Title: Arginine and polyamine metabolites in empty-vector control human 22RV1 prostate cancer cells

22RV1 is a human castration-resistant prostate cancer cell line that expresses both full-length androgen receptor and the splice variant AR-V7. These cells carried an empty lentiviral vector and were selected with puromycin, serving as controls for lines engineered to accumulate spermine through spermine synthase (SMS) overexpression or spermine oxidase (SMOX) knockdown. A targeted assay measured arginine, polyamines and S-adenosylmethionine, the precursor of the aminopropyl donor, after dansyl derivatization.

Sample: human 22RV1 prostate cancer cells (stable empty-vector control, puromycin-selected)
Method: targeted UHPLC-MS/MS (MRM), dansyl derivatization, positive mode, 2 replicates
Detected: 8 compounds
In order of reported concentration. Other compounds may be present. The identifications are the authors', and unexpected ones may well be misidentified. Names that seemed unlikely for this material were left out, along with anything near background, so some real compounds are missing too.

Arginine
Ornithine
S-Adenosylmethionine
Spermine
Spermidine
Putrescine
Cadaverine
Agmatine

Spermine is present at roughly seven times the level of spermidine, and putrescine is lower still, so the pool is weighted toward the end product of the polyamine pathway. Arginine and ornithine, the upstream precursors, are the most abundant compounds measured.